# Time course of wheat ear metabolites after deoxynivalenol or water treatment in six wheat lines

Deoxynivalenol (DON) is a trichothecene mycotoxin made by Fusarium graminearum; it binds the ribosome, blocks protein synthesis and acts as a virulence factor in Fusarium head blight. Flowering ears of two parent wheat lines (Remus and CM) and four near-isogenic lines carrying different combinations of the resistance loci Fhb1 and Qfhs.ifa-5A received 1 mg DON or water on the florets of ten central spikelets. The treated part of each ear was sampled 0, 12, 24, 48 and 96 h later and its polar metabolites measured by targeted GC-MS.

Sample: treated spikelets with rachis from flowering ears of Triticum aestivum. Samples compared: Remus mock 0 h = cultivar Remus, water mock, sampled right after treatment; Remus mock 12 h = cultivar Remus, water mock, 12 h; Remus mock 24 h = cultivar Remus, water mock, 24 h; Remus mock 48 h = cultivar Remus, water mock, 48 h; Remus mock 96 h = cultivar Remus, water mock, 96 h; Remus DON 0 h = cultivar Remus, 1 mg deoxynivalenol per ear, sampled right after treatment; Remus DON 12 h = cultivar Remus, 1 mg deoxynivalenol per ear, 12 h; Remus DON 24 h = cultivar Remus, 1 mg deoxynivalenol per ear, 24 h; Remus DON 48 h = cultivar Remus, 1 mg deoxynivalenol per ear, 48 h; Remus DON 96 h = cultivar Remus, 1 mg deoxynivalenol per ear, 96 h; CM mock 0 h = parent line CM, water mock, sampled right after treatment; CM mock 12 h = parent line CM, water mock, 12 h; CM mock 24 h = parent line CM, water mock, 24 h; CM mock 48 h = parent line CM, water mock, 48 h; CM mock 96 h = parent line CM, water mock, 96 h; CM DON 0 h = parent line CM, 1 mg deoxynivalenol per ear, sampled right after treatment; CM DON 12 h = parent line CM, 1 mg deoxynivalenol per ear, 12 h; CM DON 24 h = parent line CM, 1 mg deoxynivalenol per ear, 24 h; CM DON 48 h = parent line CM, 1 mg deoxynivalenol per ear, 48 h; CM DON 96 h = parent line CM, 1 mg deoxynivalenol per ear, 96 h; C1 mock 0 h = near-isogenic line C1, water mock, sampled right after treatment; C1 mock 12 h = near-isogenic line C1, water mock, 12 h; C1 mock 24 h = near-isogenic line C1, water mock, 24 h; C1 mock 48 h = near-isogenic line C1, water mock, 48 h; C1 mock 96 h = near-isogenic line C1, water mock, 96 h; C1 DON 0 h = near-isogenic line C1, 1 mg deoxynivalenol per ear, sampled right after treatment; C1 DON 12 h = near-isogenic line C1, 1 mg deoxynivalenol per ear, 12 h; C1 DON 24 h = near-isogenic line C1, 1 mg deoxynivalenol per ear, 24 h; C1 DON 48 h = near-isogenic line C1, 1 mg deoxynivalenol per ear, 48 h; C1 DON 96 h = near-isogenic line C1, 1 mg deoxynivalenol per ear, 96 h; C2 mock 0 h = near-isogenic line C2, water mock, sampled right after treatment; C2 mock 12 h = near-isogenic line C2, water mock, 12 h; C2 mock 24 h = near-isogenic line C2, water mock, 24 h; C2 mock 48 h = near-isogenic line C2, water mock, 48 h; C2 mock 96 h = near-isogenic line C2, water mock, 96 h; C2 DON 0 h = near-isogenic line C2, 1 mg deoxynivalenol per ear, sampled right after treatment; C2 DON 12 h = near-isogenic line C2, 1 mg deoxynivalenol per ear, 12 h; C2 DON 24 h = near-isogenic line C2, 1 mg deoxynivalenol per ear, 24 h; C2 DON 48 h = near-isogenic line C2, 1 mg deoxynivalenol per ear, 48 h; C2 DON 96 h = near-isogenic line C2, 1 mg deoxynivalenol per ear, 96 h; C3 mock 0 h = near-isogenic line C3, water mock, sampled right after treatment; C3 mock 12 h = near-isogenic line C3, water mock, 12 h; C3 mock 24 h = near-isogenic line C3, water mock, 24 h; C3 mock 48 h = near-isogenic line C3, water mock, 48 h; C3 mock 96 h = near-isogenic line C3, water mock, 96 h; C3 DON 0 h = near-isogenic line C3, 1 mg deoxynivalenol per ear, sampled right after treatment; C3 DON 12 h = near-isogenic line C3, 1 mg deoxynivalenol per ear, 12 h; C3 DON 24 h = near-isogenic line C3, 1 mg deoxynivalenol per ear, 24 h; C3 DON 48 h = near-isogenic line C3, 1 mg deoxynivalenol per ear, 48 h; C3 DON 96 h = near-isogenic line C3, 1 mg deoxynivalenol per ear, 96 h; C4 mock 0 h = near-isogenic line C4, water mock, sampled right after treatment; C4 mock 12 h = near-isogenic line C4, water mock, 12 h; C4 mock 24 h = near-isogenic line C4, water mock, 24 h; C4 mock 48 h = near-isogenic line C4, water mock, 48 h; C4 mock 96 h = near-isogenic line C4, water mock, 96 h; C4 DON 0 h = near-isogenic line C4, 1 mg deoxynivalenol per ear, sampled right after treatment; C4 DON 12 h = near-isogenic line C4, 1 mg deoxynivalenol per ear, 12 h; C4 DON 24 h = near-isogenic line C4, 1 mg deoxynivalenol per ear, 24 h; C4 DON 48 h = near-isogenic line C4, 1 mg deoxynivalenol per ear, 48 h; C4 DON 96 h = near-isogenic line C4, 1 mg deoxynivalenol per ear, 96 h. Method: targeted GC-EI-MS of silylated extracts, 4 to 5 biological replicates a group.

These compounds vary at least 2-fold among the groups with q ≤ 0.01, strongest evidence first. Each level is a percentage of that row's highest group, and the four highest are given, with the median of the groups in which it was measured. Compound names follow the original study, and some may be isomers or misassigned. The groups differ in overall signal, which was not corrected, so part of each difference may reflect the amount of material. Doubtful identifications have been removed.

{"Name": "Isoleucine", "Levels": "C3 DON 96 h (100), C2 DON 96 h (79), C3 DON 48 h (70), C2 DON 48 h (70), median of 60 (15)"}
{"Name": "Glutamine", "Levels": "C3 mock 96 h (100), CM mock 96 h (94), CM DON 96 h (71), C2 DON 48 h (58), median of 60 (27)"}
{"Name": "Phenylalanine", "Levels": "CM DON 48 h (100), C2 DON 96 h (97), C1 DON 48 h (96), C3 DON 96 h (95), median of 60 (27)"}
{"Name": "Tyrosine", "Levels": "Remus DON 48 h (100), C3 DON 96 h (98), C4 DON 48 h (97), C3 DON 48 h (94), median of 60 (27)"}
{"Name": "Valine", "Levels": "C3 DON 96 h (100), C2 DON 96 h (82), C2 DON 48 h (79), Remus DON 48 h (77), median of 60 (27)"}
{"Name": "Proline", "Levels": "CM DON 48 h (100), C3 DON 96 h (84), C4 DON 96 h (79), CM DON 96 h (74), median of 60 (31)"}
{"Name": "Quinic acid", "Levels": "C1 DON 48 h (100), C3 DON 12 h (95), C2 DON 48 h (94), C3 DON 96 h (93), median of 60 (56)"}
{"Name": "Citric acid", "Levels": "CM DON 48 h (100), CM DON 24 h (81), CM DON 96 h (78), CM mock 24 h (76), median of 60 (37)"}
{"Name": "2-Oxoglutaric acid", "Levels": "CM DON 24 h (100), CM DON 96 h (81), CM DON 48 h (78), CM mock 96 h (67), median of 60 (36)"}
{"Name": "Threonic acid", "Levels": "Remus DON 96 h (100), CM DON 48 h (81), C4 DON 96 h (81), C3 DON 96 h (76), median of 60 (48)"}
{"Name": "Threonine", "Levels": "C3 DON 96 h (100), Remus DON 48 h (97), C3 DON 48 h (89), C2 DON 48 h (85), median of 60 (44)"}
{"Name": "Glyceric acid", "Levels": "C1 DON 96 h (100), CM DON 48 h (89), Remus DON 96 h (89), C1 DON 48 h (87), median of 60 (48)"}
{"Name": "Pyroglutamic acid", "Levels": "C3 DON 96 h (100), CM mock 96 h (96), Remus DON 48 h (91), C3 DON 48 h (83), median of 60 (53)"}
{"Name": "Ribose", "Levels": "C4 mock 48 h (100), Remus mock 96 h (97), C4 mock 24 h (89), C2 mock 96 h (86), median of 60 (59)"}
{"Name": "Alanine", "Levels": "CM DON 96 h (100), CM mock 96 h (89), C3 mock 96 h (86), CM DON 48 h (85), median of 60 (55)"}
{"Name": "myo-Inositol", "Levels": "C3 DON 96 h (100), C1 DON 96 h (100), Remus DON 96 h (93), Remus DON 48 h (92), median of 60 (66)"}
{"Name": "Malic acid", "Levels": "C2 DON 96 h (100), Remus DON 96 h (99), C2 DON 0 h (91), C3 DON 48 h (88), median of 60 (67)"}
{"Name": "Asparagine", "Levels": "C2 DON 12 h (100), C3 DON 96 h (100), C2 DON 0 h (94), C2 DON 24 h (93), median of 60 (46)"}
{"Name": "Serine", "Levels": "CM DON 96 h (100), C2 mock 48 h (82), C1 DON 96 h (81), C2 DON 96 h (76), median of 60 (61)"}
{"Name": "Fructose", "Levels": "Remus mock 48 h (100), Remus mock 0 h (98), Remus mock 24 h (93), C4 mock 48 h (93), median of 60 (70)"}
{"Name": "Fumaric acid", "Levels": "CM DON 48 h (100), CM DON 96 h (98), C1 DON 96 h (93), C3 DON 96 h (91), median of 60 (53)"}
{"Name": "Fructose 6-phosphate", "Levels": "C1 mock 24 h (100), C2 mock 48 h (94), Remus mock 48 h (80), C2 mock 12 h (78), median of 60 (50)"}
{"Name": "Galactopyranose", "Levels": "Remus mock 96 h (100), C1 mock 24 h (98), C1 mock 96 h (97), C1 DON 12 h (83), median of 60 (60)"}

Several amino acids, including isoleucine, valine, threonine, phenylalanine, tyrosine and proline, reach their highest levels in DON-treated ears at 48 or 96 h, as do citric and fumaric acid. By contrast, fructose, fructose 6-phosphate, ribose and galactopyranose peak in water-treated ears. Glutamine is an exception among the amino acids, peaking in a mock group at 96 h.